## Dissolved polar metabolites in benthic seawater from coral reefs and a seagrass meadow, St. John, US Virgin Islands

Divers collected seawater within a quarter metre of the seafloor over coral reefs and a seagrass meadow in the Virgin Islands National Park, at dawn and at mid-day, and the water was filtered to keep only the dissolved fraction. Small polar compounds that are hard to capture from salty water were reacted with benzoyl chloride, which tags amine and alcohol groups, then concentrated on solid-phase cartridges. They were measured by targeted liquid chromatography with tandem mass spectrometry and matched to authentic standards. These dissolved compounds make up part of the labile organic matter that reef and seagrass organisms release and microbes consume.

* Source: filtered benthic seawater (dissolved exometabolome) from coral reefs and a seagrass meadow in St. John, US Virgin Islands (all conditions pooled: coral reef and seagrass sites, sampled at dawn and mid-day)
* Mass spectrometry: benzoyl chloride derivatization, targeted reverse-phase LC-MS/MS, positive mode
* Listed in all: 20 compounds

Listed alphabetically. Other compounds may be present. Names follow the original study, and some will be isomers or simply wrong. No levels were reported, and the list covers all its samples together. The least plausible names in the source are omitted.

* 4-Amino-5-aminomethyl-2-methylpyrimidine
* 4-Aminobenzoic acid
* AMP
* Arginine
* Asparagine
* Cytidine
* Cytosine
* Deoxycytidine
* Ectoine
* GABA
* Glutamine
* Glutathione
* Glycine
* Guanosine
* Homoserine betaine
* Ornithine
* Sarcosine
* Taurine
* Tryptamine
* Tyrosine

The compounds span amino acids such as glycine, glutamine, arginine and tyrosine, nucleosides and nucleobases including cytidine, guanosine and cytosine, and osmolytes and organosulfur compounds such as ectoine, homoserine betaine, sarcosine and taurine. 4-Amino-5-aminomethyl-2-methylpyrimidine is a precursor of thiamin. Because the method is a targeted panel built on benzoyl chloride chemistry, it detects only preselected compounds carrying reactive amine or hydroxyl groups, so this is not a survey of all dissolved organic matter.